Epididymal fat metabolites across diet and NQO1 genotype in male mice

NQO1 (NAD(P)H:quinone oxidoreductase 1) is an Nrf2-regulated enzyme that uses NADH or NADPH to reduce quinones and protects cells against oxidative stress. Adult male C57BL/6J mice carrying a CMV-driven rat NQO1 transgene, and wild-type littermates, were fed a standard diet or a high-fat diet. Epididymal white fat was collected after a 24-hour fast and 3 hours of refeeding and profiled by untargeted LC-MS.

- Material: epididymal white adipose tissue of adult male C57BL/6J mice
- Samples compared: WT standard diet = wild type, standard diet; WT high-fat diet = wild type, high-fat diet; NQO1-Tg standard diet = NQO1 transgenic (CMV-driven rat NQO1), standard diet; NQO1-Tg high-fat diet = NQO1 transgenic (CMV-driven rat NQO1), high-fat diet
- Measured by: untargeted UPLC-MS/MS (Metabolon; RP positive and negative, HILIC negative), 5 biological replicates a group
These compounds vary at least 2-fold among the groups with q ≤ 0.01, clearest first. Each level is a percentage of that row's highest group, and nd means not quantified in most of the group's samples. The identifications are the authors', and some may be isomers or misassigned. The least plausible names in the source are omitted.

name	WT standard diet	WT high-fat diet	NQO1-Tg standard diet	NQO1-Tg high-fat diet
Lauric acid	3	81	3	100
MG 14:0	10	87	16	100
PC 14:0_16:0	7	100	19	63
FA 12:1	9	74	10	100
CAR 12:0	9	100	11	36
Myristic acid	11	72	10	100
3-Hydroxybutyric acid	10	100	16	58
Cer 32:1;O2	11	100	20	84
Trimethylamine N-oxide	32	16	100	8
PC 14:0_20:4	7	100	14	62
2-Hydroxyglutaric acid	19	100	30	80
SM 18:1;O2/14:0 or SM 16:1;O2/16:0	15	100	23	75
Capric acid	18	100	25	100
3-Methyl-2-oxobutanoic acid	13	100	27	41
2-Oxoglutaric acid	15	100	17	57
FA 14:1	22	74	19	100
3-Hydroxyoctanoic acid	19	100	36	84
DG 18:2_18:3	93	19	100	28
DG 18:2_18:2	73	17	100	20
3-Methyl-2-oxovaleric acid	21	100	34	48
3-Hydroxydodecanoic acid	26	100	35	90
3-Hydroxydecanoic acid	27	100	35	91
N5-Acetylornithine	28	100	64	46
CAR 4:0;OH	30	100	34	87
PC 16:0_16:1	33	100	48	67
CAR 6:0;OH	30	88	30	100
PE 18:1_22:6	87	53	100	36
Glutamic acid	39	100	54	79

Lauric and myristic acids, MG 14:0 and myristate-containing phospholipids peak in the two high-fat groups. Diacylglycerols carrying linoleate and linolenate (DG 18:2_18:3, DG 18:2_18:2) instead peak on the standard diet, so much of the pattern likely reflects the fatty acid makeup of the two diets. Trimethylamine N-oxide is highest in transgenic mice on the standard diet.